# Hispidulin

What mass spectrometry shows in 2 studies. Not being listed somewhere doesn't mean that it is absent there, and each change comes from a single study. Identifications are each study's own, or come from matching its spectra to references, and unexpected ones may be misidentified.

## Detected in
leaf (Achyrocline satureioides)	1 study
leaf (Baccharis organensis)	1 study
leaf (Blanchetia heterotricha)	1 study
leaf (Chresta exsucca)	1 study
leaf (Chresta hatschbachii)	1 study
leaf (Chresta martii)	1 study
leaf (Chresta pycnocephala)	1 study
leaf (Eremanthus capitatus)	1 study
leaf (Lychnophora salicifolia)	1 study
leaf (Vernonanthura phosphorica)	1 study
flower (Vitex negundo)	1 study
stem (Vitex negundo)	1 study
leaf (Vitex negundo)	1 study

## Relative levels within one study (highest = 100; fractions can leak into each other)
Vitex negundo: leaf 100, flower 23, stem 15

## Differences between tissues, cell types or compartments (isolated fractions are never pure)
Vitex negundo; flower vs stem: 1.6x higher (n=3)
Vitex negundo; flower vs leaf: 3.2x lower (n=3)
Vitex negundo; stem vs leaf: 6.5x lower (n=3)